== TG 14:0_33:2 ==

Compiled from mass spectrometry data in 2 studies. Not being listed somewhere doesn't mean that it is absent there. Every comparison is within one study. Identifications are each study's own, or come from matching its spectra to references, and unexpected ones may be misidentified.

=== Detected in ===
breast cancer cell lines (Homo sapiens) [1 study]
EO771 cells (Mus musculus) [1 study]

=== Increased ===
palmitoleic acid (5 µM, 2 days) vs DMSO [mouse EO771 breast cancer cells]: 2.6-fold (n=3)